== TG 58:2 ==

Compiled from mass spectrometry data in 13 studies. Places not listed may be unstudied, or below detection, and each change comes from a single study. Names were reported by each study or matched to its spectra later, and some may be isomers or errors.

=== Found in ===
blood plasma (Homo sapiens) [2 studies]
whole body (Anopheles coluzzii with Plasmodium falciparum) [1 study]
adult (Caenorhabditis elegans) [1 study]
seed (Chenopodium album) [1 study]
seed (Chenopodium formosanum) [1 study]
seed (Chenopodium quinoa) [1 study]
blood plasma (Gadus morhua) [1 study]
urine (Homo sapiens) [1 study]
breast milk (Homo sapiens) [1 study]
esophageal squamous cell carcinoma cells (Homo sapiens) [1 study]
monocyte-derived macrophages (Homo sapiens with Mycobacterium tuberculosis) [1 study]
ovary (Mytilus edulis) [1 study]
testis (Mytilus edulis) [1 study]
leaf (Solanum lycopersicum) [1 study]
fruit pericarp (Solanum lycopersicum) [1 study]
ocean water column (microbial community) [1 study]

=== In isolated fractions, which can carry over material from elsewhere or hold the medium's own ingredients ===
liver, microsomes (Gadus morhua) [1 study]

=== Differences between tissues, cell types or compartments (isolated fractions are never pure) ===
Mytilus edulis; ovary vs testis: 1.7-fold higher (n=43)